Metabolites detected in leaf sheaths of mock-treated wild-type rice (Oryza sativa cv. Zhonghua 11)

Leaf sheaths were collected from one-month-old japonica rice plants of the cultivar Zhonghua 11, 24 hours after a mock spray without peptide. They were extracted in cold aqueous methanol and profiled by untargeted reverse-phase liquid chromatography–tandem mass spectrometry in both ionization modes. The leaf sheath is where the brown planthopper, a phloem-feeding rice pest, mainly feeds.

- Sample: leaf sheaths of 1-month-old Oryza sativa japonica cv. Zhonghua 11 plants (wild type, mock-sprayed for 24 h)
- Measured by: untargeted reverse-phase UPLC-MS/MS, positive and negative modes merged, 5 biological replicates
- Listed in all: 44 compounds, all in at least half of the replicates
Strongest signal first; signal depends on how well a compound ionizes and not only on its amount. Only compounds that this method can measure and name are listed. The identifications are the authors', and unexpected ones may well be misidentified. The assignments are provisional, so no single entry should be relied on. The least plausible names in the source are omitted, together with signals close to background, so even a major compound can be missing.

- 9,12,13-Trihydroxy-15-octadecenoic acid
- Citric acid
- Quinic acid
- 2-Oxoglutaric acid
- Isoschaftoside
- 13(S)-HOTrE
- Phenylalanine
- Tryptophan
- 4-Hydroxybenzaldehyde
- Isoorientin
- Fumaric acid
- Shikimic acid
- Luteolin
- Pantothenic acid
- Ferulic acid
- Vanillic acid
- Succinic acid
- Azelaic acid
- Adenosine
- Uridine
- trans-Aconitic acid
- Apigenin
- Tyrosine
- Thymidine
- 16-Hydroxyhexadecanoic acid
- Leu-Pro
- 12,13-DiHOME
- 12-OPDA
- Syringic acid
- Isoleucine
- Gly-Leu
- GMP
- 9,10-DiHOME
- UMP
- Isovitexin
- Schaftoside
- Jasmonic acid
- Ascorbic acid
- 2-Isopropylmalic acid
- Palmitic acid
- 9,10-EpOME
- FMN
- Fructose 1,6-bisphosphate
- Coniferyl aldehyde

The citric acid cycle acids citrate and 2-oxoglutarate rank high, along with quinic acid of the shikimate pathway.